# Metabolites detected in the jejunum of unchallenged yak calves

Jejunal samples were taken from yak calves (Bos grunniens) that received neither a pathogen challenge nor a probiotic. They served as controls in a trial of enterotoxigenic Escherichia coli (ETEC) challenge and probiotic protection. The samples were snap-frozen, extracted in methanol–water and surveyed by untargeted reverse-phase LC-MS/MS in positive and negative ion modes.

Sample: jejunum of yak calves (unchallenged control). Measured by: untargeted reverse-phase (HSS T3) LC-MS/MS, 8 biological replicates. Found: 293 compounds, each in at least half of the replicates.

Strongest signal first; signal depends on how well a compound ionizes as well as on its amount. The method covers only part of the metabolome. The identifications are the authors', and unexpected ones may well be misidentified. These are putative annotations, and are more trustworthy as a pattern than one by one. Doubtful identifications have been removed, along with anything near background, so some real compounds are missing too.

1. Lactic acid
2. Hypoxanthine
3. Oleic acid
4. Nicotinamide
5. Phenylalanine
6. Choline
7. Palmitic acid
8. Betaine
9. Taurocholic acid
10. Glycodeoxycholic acid
11. Indolelactic acid
12. FA 20:4
13. Cytosine
14. Glutamic acid
15. Glutathione
16. Phosphate
17. AMP
18. Citric acid
19. Arginine
20. CAR 18:0
21. Uric acid
22. Taurine
23. Docosahexaenoic acid
24. Tryptophan
25. CAR 18:1
26. CAR 4:0
27. Adenosine
28. 2-Oxoadipic acid
29. LPC 18:2
30. p-Cresol sulfate
31. Cholic acid
32. Taurochenodeoxycholic acid
33. LPC 16:1
34. Methionine
35. Carnitine
36. LPC 18:1
37. CAR 2:0
38. Phosphocholine
39. LPC 20:4
40. Glycerophosphocholine
41. Creatinine
42. CAR 16:0
43. FA 16:1
44. Inosine
45. Pantothenic acid
46. Aspartic acid
47. Hippuric acid
48. MG 18:0
49. FA 22:5
50. Alanine
51. Malic acid
52. 3-Hydroxy-3-methylglutaric acid
53. GMP
54. Histamine
55. Stearic acid
56. Pyroglutamic acid
57. Guanosine
58. CAR 3:0
59. PC 16:0_18:2
60. Kynurenine
61. Creatine
62. 1-Methylnicotinamide
63. Tyrosine
64. CAR 5:0
65. CAR 16:1
66. CAR 18:2
67. Guanine
68. Uridine
69. Histidine
70. CAR 6:0
71. Pyruvic acid
72. Myristic acid
73. Xanthosine
74. Glucosamine
75. Fumaric acid
76. UDP-N-acetylgalactosamine
77. CAR 14:0
78. LPC 14:0
79. Glutathione disulfide
80. PC 18:2_18:2
81. NAD+
82. Phenylacetylglycine
83. 5'-Methylthioadenosine
84. Deoxycarnitine
85. Cytidine
86. Thymidine
87. Phosphoethanolamine
88. Gly-Pro
89. Fructose 1,6-bisphosphate
90. ADP
91. UMP
92. CAR 8:0
93. PC 18:0_18:2
94. MG 18:1
95. 2-Deoxyribose 5-phosphate
96. UDP-galactose
97. LPE 18:1
98. Ornithine
99. LPC 18:3
100. Leu-Pro
101. UDP-glucose
102. Azelaic acid
103. 5-Hydroxyindoleacetic acid
104. FAD
105. Serotonin
106. gamma-Glu-Leu
107. CAR 14:1
108. LPC 20:3
109. Fructose 6-phosphate
110. Ala-Ser
111. alpha-Linolenic acid
112. CAR 12:0
113. MG 16:0
114. 3-Hydroxyisovaleric acid
115. Pseudouridine
116. Serine
117. Proline
118. UDP
119. SM 18:1;O2/16:0
120. S-Adenosylmethionine
121. Taurodeoxycholic acid
122. LPE 18:2
123. Glycine
124. Taurolithocholic acid
125. Ureidopropionic acid
126. Phytosphingosine
127. Pyridoxamine
128. IMP
129. Acetoacetic acid
130. 2-Hydroxyglutaric acid
131. CAR 10:0
132. Ribose
133. Isovalerylglycine
134. Glycocholic acid
135. MG 18:2
136. Indoxyl sulfate
137. 12-Ketolithocholic acid
138. 2-Aminobutyric acid
139. LPE 16:0
140. LPI 18:0
141. Citrulline
142. NADH
143. Phosphoserine
144. 2'-Deoxyinosine
145. CDP-choline
146. Glycolithocholic acid
147. Glu-Gln
148. 4-Hydroxybenzaldehyde
149. LPE 16:1
150. N1-Methyl-2-pyridone-5-carboxamide
151. Glu-Met
152. Glutaric acid
153. PE 16:0_18:2
154. Propionylglycine
155. Methionine sulfoxide
156. Hydroxyphenyllactic acid
157. Cys-Ser
158. gamma-Glu-Cys
159. LPI 20:4
160. 7-Ketodeoxycholic acid
161. Deoxycholic acid
162. 14-Methylhexadecanoic acid
163. 3-Methylhistidine
164. Sphinganine
165. 2-Hydroxybutyric acid
166. Carnosine
167. Ketoleucine
168. 3-Phosphoglyceric acid
169. Glutamine
170. Gly-Leu
171. Pimelic acid
172. PI 18:0_20:4
173. Trimethyllysine
174. Nicotinic acid
175. Phosphocreatine
176. CMP
177. 12,13-DiHOME
178. 2-Hydroxy-3-methylbutyric acid
179. S-Adenosylhomocysteine
180. Deoxycytidine
181. Glyceric acid
182. Stachydrine
183. Suberic acid
184. Hydrocinnamic acid
185. Glu-Pro
186. FA 20:1
187. LPA 18:2
188. DG 18:1_18:1
189. FA 20:2
190. Allantoin
191. 2-Aminoadipic acid
192. Glucose 6-phosphate
193. Glu-Tyr
194. Pyrophosphate
195. Glu-Val
196. 5-Hydroxytryptophan
197. 2-Oxoglutaric acid
198. Glu-Ala
199. N-Glycolylneuraminic acid
200. Leu-Gly
201. Ile-Asp
202. Leu-Ala
203. Ser-Leu
204. Glycerol 2-phosphate
205. Sebacic acid
206. 5-Methyluridine
207. Indole-3-carboxaldehyde
208. Ribose 5-phosphate
209. Ile-Ala
210. CDP-ethanolamine
211. Lys-Gly
212. Phenylacetylglutamine
213. 2-Hydroxyisocaproic acid
214. gamma-Glu-Glu
215. 2-Methylbutyric acid
216. Lysine
217. N-Acetylneuraminic acid
218. Gly-Phe
219. dGMP
220. 5-Hydroxylysine
221. Leu-Val
222. DG 16:0_18:1
223. N-Acetylgalactosamine
224. NADP+
225. Phe-Pro
226. Deoxyuridine
227. Glu-Phe
228. Butyric acid
229. Phenyllactic acid
230. dAMP
231. Cytidine 3'-monophosphate
232. LPA 18:1
233. Ile-Glu
234. PE 18:1_18:1
235. Glycerophosphoethanolamine
236. Gln-Trp
237. Ala-Phe
238. N2,N2-Dimethylguanosine
239. Rumenic acid
240. Ile-Phe
241. Leu-Leu
242. PA 16:0_18:1
243. PA 18:0_18:2
244. Phe-Thr
245. FMN
246. Riboflavin
247. Ferulic acid
248. LPC 16:0
249. dUMP
250. LPC 18:0
251. GDP
252. Trp-Pro
253. Oleoyl ethanolamide
254. Nicotinamide riboside
255. DG 18:0_20:4
256. 2-Hydroxycaproic acid
257. 1-Methylinosine
258. Thr-Phe
259. 4-Pyridoxic acid
260. Tyr-Lys
261. His-Phe
262. Tyr-Phe
263. Ala-Tyr
264. Phe-Ala
265. Anthranilic acid
266. Tyr-Leu
267. Gln-Leu
268. Indole-3-propionic acid
269. Trp-Glu
270. Phenylacetic acid
271. Biliverdin
272. Cys-Trp
273. NMN
274. Pro-Tyr
275. Phe-Val
276. Gly-Trp
277. Tyr-Tyr
278. Cys-Phe
279. Trp-Asp
280. LPC 15:0
281. Dihydroferulic acid
282. Indole-3-acetic acid
283. PS 18:0_18:1
284. Spermidine
285. Thr-Trp
286. Val-Trp
287. Daidzein
288. Gln-Arg
289. Phe-Phe
290. Leu-Trp
291. His-Trp
292. Glu-Arg
293. 5-Methyltetrahydrofolic acid

Conjugated bile acids such as taurocholic and glycodeoxycholic acid rank high, probably reflecting bile in the lumen and mucosa. Acylcarnitines, purine nucleosides and bases, and microbial or dietary aromatic products such as indolelactic acid, hippuric acid and p-cresol sulfate are also prominent.